**Methyl palmitoleate**

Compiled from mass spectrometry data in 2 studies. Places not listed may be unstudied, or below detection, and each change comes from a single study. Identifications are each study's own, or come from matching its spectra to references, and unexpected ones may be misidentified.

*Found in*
sebum (Homo sapiens) | 1 study

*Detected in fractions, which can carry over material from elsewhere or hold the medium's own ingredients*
adipocytes, culture medium (Mus musculus) | 1 study

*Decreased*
culture medium of mouse 3T3-derived cancer-associated adipocytes previously co-cultured with EO771 breast cancer cells | Zeb1 overexpression vs control, in adipocytes after co-culture with breast cancer cells | 2.4× (n=6)
culture medium of mouse 3T3-derived adipocytes previously co-cultured with EO771 breast cancer cells | Zeb1 overexpression vs control | 2.4× (n=3)
culture medium of mouse 3T3-derived adipocytes previously co-cultured with EO771 breast cancer cells | Zeb1 overexpression vs control, both with A939572 | 2.3× (n=3)